**PE 14:0_16:1**

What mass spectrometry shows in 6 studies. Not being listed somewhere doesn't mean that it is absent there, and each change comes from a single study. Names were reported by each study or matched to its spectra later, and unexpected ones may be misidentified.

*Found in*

whole adult (Drosophila melanogaster): 1 study
saliva (Homo sapiens): 1 study
cultured cells (Proteus mirabilis): 1 study
cultured cells (Streptomyces ambofaciens): 1 study

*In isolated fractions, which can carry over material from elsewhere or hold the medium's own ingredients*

flight muscle, mitochondria (Drosophila melanogaster): 1 study
cultured cells, extracellular vesicles (Shewanella oneidensis): 1 study